Polar metabolites in blood serum of 2-month-old male C57BL/6J mice (HILIC, negative ion mode)

Serum was taken from young adult male C57BL/6J mice as the youngest reference point in a study of how the serum metabolome changes with natural ageing. Metabolites were separated by hydrophilic interaction chromatography and detected as negative ions. This mode favours acidic compounds such as free fatty acids, organic acids, sulfonates and anionic phospholipids.

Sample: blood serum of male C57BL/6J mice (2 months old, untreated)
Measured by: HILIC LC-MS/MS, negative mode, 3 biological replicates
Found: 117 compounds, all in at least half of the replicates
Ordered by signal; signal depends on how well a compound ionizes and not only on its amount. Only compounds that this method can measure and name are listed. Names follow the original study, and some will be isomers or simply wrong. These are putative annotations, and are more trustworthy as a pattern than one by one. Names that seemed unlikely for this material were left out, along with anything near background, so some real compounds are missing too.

| Rank | Molecule |
| --- | --- |
| 1 | Linoleic acid |
| 2 | Taurine |
| 3 | Palmitic acid |
| 4 | Palmitoleic acid |
| 5 | Docosahexaenoic acid |
| 6 | LPE 18:0 |
| 7 | LPC 18:2 |
| 8 | Arachidonic acid |
| 9 | 3-Methyl-2-oxovaleric acid |
| 10 | LPC 18:0 |
| 11 | Myristic acid |
| 12 | LPC 22:6 |
| 13 | Oleic acid |
| 14 | LPC 20:4 |
| 15 | PI 38:4 |
| 16 | Lactic acid |
| 17 | FA 18:3 |
| 18 | LPE 18:2 |
| 19 | 3-Hydroxybutyric acid |
| 20 | Mannose |
| 21 | Stearic acid |
| 22 | Uracil |
| 23 | Indoxyl sulfate |
| 24 | LPE 16:0 |
| 25 | myo-Inositol |
| 26 | Pyruvic acid |
| 27 | Thymine |
| 28 | FA 20:3 |
| 29 | Myristoleic acid |
| 30 | Phenylalanine |
| 31 | N-Acetylneuraminic acid |
| 32 | Glutamine |
| 33 | Pantothenic acid |
| 34 | Inosine |
| 35 | 12-HETE |
| 36 | PI 36:4 |
| 37 | Hexanoylglycine |
| 38 | N-Acetyltryptophan |
| 39 | Taurochenodeoxycholic acid |
| 40 | Xanthine |
| 41 | Benzoic acid |
| 42 | Glutamic acid |
| 43 | Taurocholic acid |
| 44 | PI 38:5 |
| 45 | Capric acid |
| 46 | Deoxycholic acid |
| 47 | 2-Hydroxybutyric acid |
| 48 | N-Acetylphenylalanine |
| 49 | N-Acetylhistidine |
| 50 | Glucuronic acid |
| 51 | Glycerol 3-phosphate |
| 52 | LPE P-16:0 |
| 53 | Cholesterol sulfate |
| 54 | PE 18:0_18:2 |
| 55 | LPA 18:1 |
| 56 | 13-HODE |
| 57 | LPC 16:0 |
| 58 | Heptadecanoic acid |
| 59 | PI 34:2 |
| 60 | FA 18:1;O |
| 61 | Sebacic acid |
| 62 | Galactose |
| 63 | Citric acid |
| 64 | 1,5-Anhydroglucitol |
| 65 | Glycerophosphoethanolamine |
| 66 | LPC 20:1 |
| 67 | Succinic acid |
| 68 | PE 38:4 |
| 69 | N-Acetylmethionine |
| 70 | 3-Ureidopropionic acid |
| 71 | PI 40:6 |
| 72 | N1-Methyl-2-pyridone-5-carboxamide |
| 73 | Indole-3-carboxaldehyde |
| 74 | Malic acid |
| 75 | PI 38:6 |
| 76 | PC 34:3 |
| 77 | Gluconic acid |
| 78 | N-Acetyltyrosine |
| 79 | PE P-18:0/22:6 |
| 80 | FA 20:1 |
| 81 | PE P-16:0/22:6 |
| 82 | PE 38:3 |
| 83 | p-Cresol |
| 84 | PC 16:0_18:1 |
| 85 | S1P d18:1 |
| 86 | Orotic acid |
| 87 | Hydroxyphenyllactic acid |
| 88 | Citrulline |
| 89 | PC 18:0_18:2 |
| 90 | PE O-18:1_20:4 |
| 91 | N-Acetylglutamine |
| 92 | Lignoceric acid |
| 93 | PA 18:0_18:2 |
| 94 | Arachidic acid |
| 95 | N-Glycolylneuraminic acid |
| 96 | PA 16:0_18:2 |
| 97 | PE 16:0_20:4 |
| 98 | PC P-16:0_20:4 |
| 99 | Pipecolic acid |
| 100 | Hippuric acid |
| 101 | PE P-16:0/20:4 |
| 102 | FA 24:1 |
| 103 | N-Acetylaspartylglutamic acid |
| 104 | PE 16:0_18:2 |
| 105 | Fructose |
| 106 | cis-Aconitic acid |
| 107 | beta-Alanine |
| 108 | 1-Methylguanosine |
| 109 | Xanthosine |
| 110 | Urocanic acid |
| 111 | Kynurenic acid |
| 112 | Methylmalonic acid |
| 113 | SM 34:1;O2 |
| 114 | HexCer 18:1;O2/16:0 |
| 115 | Biliverdin |
| 116 | SM 42:2;O2 |
| 117 | Lys-Tyr |

Free fatty acids lead the list, with linoleic, palmitic, palmitoleic, docosahexaenoic and arachidonic acids near the top, alongside taurine. Lysophospholipids such as LPE 18:0 and LPC 18:2 are also prominent. Glycolysis and ketone-body products, including lactic, pyruvic and 3-hydroxybutyric acids, rank lower, as do several bile acids and the gut-microbial metabolite indoxyl sulfate.